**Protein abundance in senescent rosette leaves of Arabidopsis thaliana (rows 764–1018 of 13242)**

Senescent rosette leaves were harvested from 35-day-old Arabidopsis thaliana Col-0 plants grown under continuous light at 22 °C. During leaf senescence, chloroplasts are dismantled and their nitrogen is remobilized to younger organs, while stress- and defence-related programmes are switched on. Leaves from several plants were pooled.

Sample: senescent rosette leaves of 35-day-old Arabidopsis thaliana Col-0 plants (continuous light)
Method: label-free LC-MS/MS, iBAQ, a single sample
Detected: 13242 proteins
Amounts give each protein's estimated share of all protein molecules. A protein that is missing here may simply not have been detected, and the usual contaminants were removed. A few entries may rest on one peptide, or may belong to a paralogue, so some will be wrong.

| rank | gene | protein | share (ppm) |
| --- | --- | --- | --- |
| 764 | UXS3 | UDP-glucuronic acid decarboxylase 3 | 260 |
| 765 | TOM40-1 | Mitochondrial import receptor subunit TOM40-1 | 260 |
| 766 | SCPL48 | Serine carboxypeptidase-like 48 | 260 |
| 767 | RPS27D | Small ribosomal subunit protein eS27w | 260 |
| 768 | ALDH5F1 | Succinate-semialdehyde dehydrogenase, mitochondrial | 260 |
| 769 | KAB1 | Probable voltage-gated potassium channel subunit beta | 260 |
| 770 | At5g10160 | 3-hydroxyacyl-[acyl-carrier-protein] dehydratase | 260 |
| 771 | RBG2 | Glycine-rich RNA-binding protein 2, mitochondrial | 260 |
| 772 | MPC4 | Mitochondrial pyruvate carrier 4 | 260 |
| 773 | PPDK | Pyruvate, phosphate dikinase 1, chloroplastic | 260 |
| 774 | At1g02816 | Uncharacterized protein | 260 |
| 775 | GSTL3 | Glutathione S-transferase L3 | 260 |
| 776 | At1g52510 | (thale cress) hypothetical protein | 260 |
| 777 | RPN11 | 26S proteasome non-ATPase regulatory subunit 14 homolog | 260 |
| 778 | GEP | Probable glutamyl endopeptidase, chloroplastic | 260 |
| 779 | LYM2 | LysM domain-containing GPI-anchored protein 2 | 260 |
| 780 | PAO | Pheophorbide a oxygenase, chloroplastic | 260 |
| 781 | SOT18 | Cytosolic sulfotransferase 18 | 260 |
| 782 | HOL1 | Thiocyanate methyltransferase 1 | 260 |
| 783 | RPL6A | Large ribosomal subunit protein eL6z | 260 |
| 784 | GWD1 | Alpha-glucan water dikinase 1, chloroplastic | 260 |
| 785 | AT5G14030 |  | 260 |
| 786 | ALDH11A3 | NADP-dependent glyceraldehyde-3-phosphate dehydrogenase | 260 |
| 787 | PAB2 | Polyadenylate-binding protein 2 | 260 |
| 788 | NAD7 | NADH dehydrogenase [ubiquinone] iron-sulfur protein 2 | 260 |
| 789 | At3g05950 | Germin-like protein subfamily 1 member 7 | 250 |
| 790 | ACO2 | 1-aminocyclopropane-1-carboxylate oxidase 2 | 250 |
| 791 | PAT1 | Anthranilate phosphoribosyltransferase, chloroplastic | 250 |
| 792 | PAP13 | Probable plastid-lipid-associated protein 13, chloroplastic | 250 |
| 793 | At4g09670 | Uncharacterized oxidoreductase At4g09670 | 250 |
| 794 | At4g13360 | 3-hydroxyisobutyryl-CoA hydrolase-like protein 3, mitochondrial | 250 |
| 795 | CAD8 | Cinnamyl alcohol dehydrogenase 8 | 250 |
| 796 | MBP1 | Myrosinase-binding protein 1 | 250 |
| 797 | AOC4 | Allene oxide cyclase 4, chloroplastic | 250 |
| 798 | At1g54690 | Probable histone H2AXb | 250 |
| 799 | PAE11 | Pectin acetylesterase 11 | 250 |
| 800 | ACR12 | ACT domain-containing protein ACR12 | 250 |
| 801 | HIR2 | Hypersensitive-induced response protein 2 | 250 |
| 802 | DAAT | D-amino-acid transaminase, chloroplastic | 250 |
| 803 | ATJ3 | Chaperone protein dnaJ 3 | 250 |
| 804 | SPH3 | S-protein homolog 3 | 250 |
| 805 | CuAOalpha2 | Amine oxidase [copper-containing] alpha 2, peroxisomal | 250 |
| 806 | SCPL35 | Serine carboxypeptidase-like 35 | 250 |
| 807 | PPD6 | PsbP domain-containing protein 6, chloroplastic | 250 |
| 808 | CYP19-4 | Peptidyl-prolyl cis-trans isomerase CYP19-4 | 250 |
| 809 | RICE1 | Protein RISC-INTERACTING CLEARING 3'-5' EXORIBONUCLEASE 1 | 250 |
| 810 | PER37 | Peroxidase 37 | 250 |
| 811 | ASP3 | Aspartate aminotransferase 3, chloroplastic | 250 |
| 812 | At1g41830 | AT1G41830 protein | 250 |
| 813 | AKR2B | Ankyrin repeat domain-containing protein 2B | 240 |
| 814 | At3g19010 | Fe2OG dioxygenase domain-containing protein | 240 |
| 815 | NTF2A | Nuclear transport factor 2A | 240 |
| 816 | UCRY | Cytochrome b-c1 complex subunit 10, mitochondrial | 240 |
| 817 | CP29B | RNA-binding protein CP29B, chloroplastic | 240 |
| 818 | LTPG1 | Non-specific lipid transfer protein GPI-anchored 1 | 240 |
| 819 | OST48 | Dolichyl-diphosphooligosaccharide--protein glycosyltransferase 48 kDa subunit | 240 |
| 820 | CXE12 | Probable carboxylesterase 12 | 240 |
| 821 | GASA1 | Gibberellin-regulated protein 1 | 240 |
| 822 | RPS14A | Small ribosomal subunit protein uS11z | 240 |
| 823 | IMPA2 | Importin subunit alpha-2 | 240 |
| 824 | PAA2 | Proteasome subunit alpha type-6-B | 240 |
| 825 | EULS3 | Ricin B-like lectin EULS3 | 240 |
| 826 | PAI1 | N-(5'-phosphoribosyl)anthranilate isomerase 1, chloroplastic | 240 |
| 827 | At1g71500 | Uncharacterized protein At1g71500 | 240 |
| 828 | RPL28C | Large ribosomal subunit protein eL28y | 240 |
| 829 | CYN | Cyanate hydratase | 240 |
| 830 | KTI5 | Kunitz trypsin inhibitor 5 | 240 |
| 831 | RPL7B | Large ribosomal subunit protein uL30y | 240 |
| 832 | At4g29700 | Uncharacterized protein | 240 |
| 833 | GC1 | Epimerase family protein SDR39U1 homolog, chloroplastic | 240 |
| 834 | CHS | Chalcone synthase | 240 |
| 835 | MRSA2 | Peptide methionine sulfoxide reductase A2 | 240 |
| 836 | At1g04170 | protein-synthesizing GTPase | 240 |
| 837 | CATHB2 | Cathepsin B-like protease 2 | 230 |
| 838 | At3g62120 | Proline--tRNA ligase, cytoplasmic | 230 |
| 839 | AT5G65760 |  | 230 |
| 840 | RBG8 | Glycine-rich RNA-binding protein 8 | 230 |
| 841 | At3g58610 | Ketol-acid reductoisomerase, chloroplastic | 230 |
| 842 | PYD3 | Beta-ureidopropionase | 230 |
| 843 | TSB2 | Tryptophan synthase beta chain 2, chloroplastic | 230 |
| 844 | GSTF7 | Glutathione S-transferase F7 | 230 |
| 845 | TUBB4 | Tubulin beta-4 chain | 230 |
| 846 | At5g42100 | Glucan endo-1,3-beta-glucosidase 10 | 230 |
| 847 | At2g27680 | At2g27680/F15K20.22 | 230 |
| 848 | NTRC | NADPH-dependent thioredoxin reductase 3 | 230 |
| 849 | NSP4 | Thiohydroximate-O-sulfate sulfur/sulfate-lyase (nitrile-forming) NSP4 | 230 |
| 850 | JAL22 | Jacalin-related lectin 22 | 230 |
| 851 | At2g32240 | At2g32240/F22D22.1 | 230 |
| 852 | GAMMACA3 | Gamma carbonic anhydrase 3, mitochondrial | 230 |
| 853 | At3g02730 | Thioredoxin F1, chloroplastic | 230 |
| 854 | At1g21680 | DPP6 N-terminal domain-like protein | 230 |
| 855 | FKBP17-2 | Peptidyl-prolyl cis-trans isomerase FKBP17-2, chloroplastic | 230 |
| 856 | SDH5 | Succinate dehydrogenase subunit 5, mitochondrial | 230 |
| 857 | At2g32520 | Alpha/beta-Hydrolases superfamily protein | 230 |
| 858 | LACS8 | Long chain acyl-CoA synthetase 8 | 230 |
| 859 | UGT74B1 | UDP-glycosyltransferase 74B1 | 230 |
| 860 | DFRA | Dihydroflavonol 4-reductase | 230 |
| 861 | RPP2B | Large ribosomal subunit protein P2y | 230 |
| 862 | At4g24780 | Probable pectate lyase 18 | 220 |
| 863 | OPR3 | 12-oxophytodienoate reductase 3 | 220 |
| 864 | AXS2 | UDP-D-apiose/UDP-D-xylose synthase 2 | 220 |
| 865 | HS1 | Stress-response A/B barrel domain-containing protein HS1 | 220 |
| 866 | At2g24280 | Alpha/beta-Hydrolases superfamily protein | 220 |
| 867 | LAP2 | Leucine aminopeptidase 2, chloroplastic | 220 |
| 868 | At2g44790 | Uclacyanin-2 | 220 |
| 869 | 4CLL5 | Peroxisomal OPC-8:0-CoA ligase 1 | 220 |
| 870 | RPN2A | 26S proteasome non-ATPase regulatory subunit 1 homolog A | 220 |
| 871 | QCR7-1 | Cytochrome b-c1 complex subunit 7-1, mitochondrial | 220 |
| 872 | VPS29 | Vacuolar protein sorting-associated protein 29 | 220 |
| 873 | GWD3 | Phosphoglucan, water dikinase, chloroplastic | 220 |
| 874 | CTF2B |  | 220 |
| 875 | NSP1 | Thiohydroximate-O-sulfate sulfur/sulfate-lyase (nitrile-forming) NSP1 | 220 |
| 876 | At5g12950 | Proline-tRNA ligase (DUF1680) | 220 |
| 877 | RPS16C | Small ribosomal subunit protein uS9x | 220 |
| 878 | At2g38870 | Protease inhibitor | 220 |
| 879 | SSL5 | Protein STRICTOSIDINE SYNTHASE-LIKE 5 | 220 |
| 880 | PIP1.4 | Probable aquaporin PIP1-4 | 220 |
| 881 | At5g02560 | Probable histone H2A.4 | 220 |
| 882 | OEP163 | Outer envelope pore protein 16-3, chloroplastic/mitochondrial | 220 |
| 883 | BFRUCT3 | Acid beta-fructofuranosidase 3, vacuolar | 220 |
| 884 | WIN1 | Acetylornithine aminotransferase, chloroplastic/mitochondrial | 220 |
| 885 | BCAT4 | Methionine aminotransferase BCAT4 | 220 |
| 886 | IGPS | Indole-3-glycerol phosphate synthase, chloroplastic | 220 |
| 887 | NIFS1 | Cysteine desulfurase, mitochondrial | 220 |
| 888 | FAH | Fumarylacetoacetase | 220 |
| 889 | RBP45B | Polyadenylate-binding protein RBP45B | 220 |
| 890 | OMTF3 |  | 220 |
| 891 | At2g05830 | Methylthioribose-1-phosphate isomerase | 220 |
| 892 | ATX1 | Copper transport protein ATX1 | 220 |
| 893 | SRC2 | Protein SRC2 homolog | 220 |
| 894 | RPL22B | Large ribosomal subunit protein eL22z | 220 |
| 895 | PELPK1 | Protein PELPK1 | 220 |
| 896 | ML3 | MD-2-related lipid-recognition protein 3 | 220 |
| 897 | RPS19A | Small ribosomal subunit protein eS19z | 220 |
| 898 | PEX11E | Peroxisomal membrane protein 11E | 220 |
| 899 | NIR1 | Ferredoxin--nitrite reductase, chloroplastic | 220 |
| 900 | GPX2 | Probable glutathione peroxidase 2 | 220 |
| 901 | PME17 | Probable pectinesterase/pectinesterase inhibitor 17 | 220 |
| 902 | At2g44920 | Thylakoid lumenal 15 kDa protein 1, chloroplastic | 220 |
| 903 | PREP1 | Presequence protease 1, chloroplastic/mitochondrial | 220 |
| 904 | UGT87A2 | UDP-glycosyltransferase 87A2 | 210 |
| 905 | CSD3 | Superoxide dismutase [Cu-Zn] 3 | 210 |
| 906 | At4g37550 | Acetamidase/Formamidase family protein | 210 |
| 907 | At5g14590 | Isocitrate dehydrogenase [NADP], chloroplastic/mitochondrial | 210 |
| 908 | GDPD5 | Glycerophosphodiester phosphodiesterase GDPD5 | 210 |
| 909 | RPN6 | 26S proteasome non-ATPase regulatory subunit 11 homolog | 210 |
| 910 | CSE | Caffeoylshikimate esterase | 210 |
| 911 | DHAD | Dihydroxy-acid dehydratase, chloroplastic | 210 |
| 912 | OTC | Ornithine transcarbamylase, chloroplastic | 210 |
| 913 | SBP2 | Selenium-binding protein 2 | 210 |
| 914 | RPL17B | Large ribosomal subunit protein uL22y | 210 |
| 915 | At1g70730 | Probable phosphoglucomutase, cytoplasmic 2 | 210 |
| 916 | GSA2 | Glutamate-1-semialdehyde 2,1-aminomutase 2, chloroplastic | 210 |
| 917 | RPN2 | Dolichyl-diphosphooligosaccharide--protein glycosyltransferase subunit 2 | 210 |
| 918 | At2g30620 | Histone H1.2 | 210 |
| 919 | ACLA-3 | ATP-citrate synthase alpha chain protein 3 | 210 |
| 920 | OSM34 | Osmotin-like protein OSM34 | 210 |
| 921 | At1g55265 | Uncharacterized protein | 210 |
| 922 | DAP | LL-diaminopimelate aminotransferase, chloroplastic | 210 |
| 923 | RPN1A | 26S proteasome non-ATPase regulatory subunit 2 homolog A | 210 |
| 924 | VHA-D | V-type proton ATPase subunit D | 210 |
| 925 | BXL4 | Beta-D-xylosidase 4 | 210 |
| 926 | CBR1 | NADH--cytochrome b5 reductase 1 | 210 |
| 927 | At2g24420 | AT2G24420 protein | 210 |
| 928 | RPL34A | Large ribosomal subunit protein eL34z | 210 |
| 929 | FER1 | Ferritin-1, chloroplastic | 210 |
| 930 | FKBP16-4 | Peptidyl-prolyl cis-trans isomerase FKBP16-4, chloroplastic | 210 |
| 931 | GRXC4 | Glutaredoxin-C4 | 210 |
| 932 | At4g34450 | Coatomer subunit gamma | 200 |
| 933 | At5g07830 | Heparanase-like protein 1 | 200 |
| 934 | HP30-2 | Chloroplastic import inner membrane translocase subunit HP30-2 | 200 |
| 935 | MPK3 | Mitogen-activated protein kinase 3 | 200 |
| 936 | At4g31530 | NAD(P)-binding domain-containing protein | 200 |
| 937 | XBCP3 |  | 200 |
| 938 | PYR4 | Dihydroorotase, mitochondrial | 200 |
| 939 | RPS2B | Small ribosomal subunit protein uS5y/uS5u/uS5v | 200 |
| 940 | SPP2 | Probable sucrose-phosphatase 2 | 200 |
| 941 | FIB1 | rRNA 2'-O-methyltransferase fibrillarin 1 | 200 |
| 942 | CLC2 | Clathrin light chain 2 | 200 |
| 943 | CRRSP38 | Cysteine-rich repeat secretory protein 38 | 200 |
| 944 | CAD4 | Cinnamyl alcohol dehydrogenase 4 | 200 |
| 945 | At5g63680 | Pyruvate kinase | 200 |
| 946 | VSR4 | Vacuolar-sorting receptor 4 | 200 |
| 947 | PIP1-1 | Aquaporin PIP1-1 | 200 |
| 948 | CYP28 | Peptidyl-prolyl cis-trans isomerase CYP28, chloroplastic | 200 |
| 949 | At4g26910 | Dihydrolipoyllysine-residue succinyltransferase component of 2-oxoglutarate dehydrogenase complex 2, mitochondrial | 200 |
| 950 | COX5B-2 | Cytochrome c oxidase subunit 5b-2, mitochondrial | 200 |
| 951 | RAD52-2 | DNA repair RAD52-like protein 2, chloroplastic | 200 |
| 952 | HNL | Alpha-hydroxynitrile lyase | 200 |
| 953 | APT1 | Adenine phosphoribosyltransferase 1, chloroplastic | 200 |
| 954 | AT5G47860 |  | 200 |
| 955 | HP30-1 | Chloroplastic import inner membrane translocase subunit HP30-1 | 200 |
| 956 | TUBB5 | Tubulin beta-5 chain | 200 |
| 957 | CAM6 | Calmodulin-6 | 200 |
| 958 | CRK9 | Putative cysteine-rich receptor-like protein kinase 9 | 200 |
| 959 | ACP4 | Acyl carrier protein 4, chloroplastic | 200 |
| 960 | PHB2 | Prohibitin-2, mitochondrial | 200 |
| 961 | BAG7 | BAG family molecular chaperone regulator 7 | 200 |
| 962 | PBB1 | Proteasome subunit beta type-7-A | 200 |
| 963 | GSL-OH | Probable 2-oxoacid dependent dioxygenase | 200 |
| 964 | FLA13 | Fasciclin-like arabinogalactan protein 13 | 200 |
| 965 | RABE1C | Ras-related protein RABE1c | 200 |
| 966 | DHQS | 3-dehydroquinate synthase, chloroplastic | 200 |
| 967 | UEV1C | Ubiquitin-conjugating enzyme E2 variant 1C | 200 |
| 968 | FTSH5 | ATP-dependent zinc metalloprotease FTSH 5, chloroplastic | 200 |
| 969 | APS4 | ATP sulfurylase 4, chloroplastic | 200 |
| 970 | NADP-ME1 | NADP-dependent malic enzyme 1 | 200 |
| 971 | At1g01800 | NAD(P)-binding Rossmann-fold superfamily protein | 200 |
| 972 | CWINV1 | Beta-fructofuranosidase, insoluble isoenzyme CWINV1 | 200 |
| 973 | CML27 | Probable calcium-binding protein CML27 | 200 |
| 974 | At1g58270 | Expressed protein | 200 |
| 975 | LTA3 | Dihydrolipoyllysine-residue acetyltransferase component 1 of pyruvate dehydrogenase complex, mitochondrial | 200 |
| 976 | GRF6 | 14-3-3-like protein G-BOX factor 14 lambda | 190 |
| 977 | GLN1-4 | Glutamine synthetase cytosolic isozyme 1-4 | 190 |
| 978 | At5g44720 | (thale cress) hypothetical protein | 190 |
| 979 | SKU5 | Monocopper oxidase-like protein SKU5 | 190 |
| 980 | ENH1 |  | 190 |
| 981 | RABC1 | Ras-related protein RABC1 | 190 |
| 982 | PP2A4 | Serine/threonine-protein phosphatase PP2A-4 catalytic subunit | 190 |
| 983 | At4g31480 | Coatomer subunit beta-1 | 190 |
| 984 | At5g13200 | GEM-like protein 5 | 190 |
| 985 | PGI1 | Glucose-6-phosphate isomerase 1, chloroplastic | 190 |
| 986 | AGAL2 | Alpha-galactosidase 2 | 190 |
| 987 | SBT1.6 | Subtilisin-like protease SBT1.6 | 190 |
| 988 | ALATS | Alanine--tRNA ligase | 190 |
| 989 | GRF7 | 14-3-3-like protein GF14 nu | 190 |
| 990 | NDB2 | External alternative NAD(P)H-ubiquinone oxidoreductase B2, mitochondrial | 190 |
| 991 | SAM1 | S-adenosylmethionine synthase 1 | 190 |
| 992 | BTF3 | Basic transcription factor 3 | 190 |
| 993 | At1g29880 | Glycine--tRNA ligase, mitochondrial 1 | 190 |
| 994 | TIC62 | Protein TIC 62, chloroplastic | 190 |
| 995 | SCPL34 | Serine carboxypeptidase-like 34 | 190 |
| 996 | SOT16 | Cytosolic sulfotransferase 16 | 190 |
| 997 | IVD | Isovaleryl-CoA dehydrogenase, mitochondrial | 190 |
| 998 | HEMC | Porphobilinogen deaminase, chloroplastic | 190 |
| 999 | CRRSP55 | Cysteine-rich repeat secretory protein 55 | 190 |
| 1000 | RFNR1 | Ferredoxin--NADP reductase, root isozyme 1, chloroplastic | 190 |
| 1001 | FLA2 | Fasciclin-like arabinogalactan protein 2 | 190 |
| 1002 | PURA1 | Transcription factor Pur-alpha 1 | 190 |
| 1003 | AT5G08060 |  | 190 |
| 1004 | P2 | NADP-dependent alkenal double bond reductase P2 | 190 |
| 1005 | VHA-F | V-type proton ATPase subunit F | 190 |
| 1006 | BCA4 | Beta carbonic anhydrase 4 | 190 |
| 1007 | DSP4 | Phosphoglucan phosphatase DSP4, chloroplastic | 190 |
| 1008 | UP3 | Stress-response A/B barrel domain-containing protein UP3 | 190 |
| 1009 | SOX | Sulfite oxidase | 190 |
| 1010 | PLDDELTA | Phospholipase D delta | 190 |
| 1011 | AMY1 | Alpha-amylase 1 | 190 |
| 1012 | ACX4 | Acyl-coenzyme A oxidase 4, peroxisomal | 190 |
| 1013 | VAMP711 | Vesicle-associated membrane protein 711 | 190 |
| 1014 | GAMMACA1 | Gamma carbonic anhydrase 1, mitochondrial | 190 |
| 1015 | sks4 |  | 190 |
| 1016 | AATP1 | ADP,ATP carrier protein 1, chloroplastic | 190 |
| 1017 | At1g20050 | Probable 3-beta-hydroxysteroid-Delta(8),Delta(7)-isomerase | 190 |
| 1018 | GSTF8 | Glutathione S-transferase F8, chloroplastic | 190 |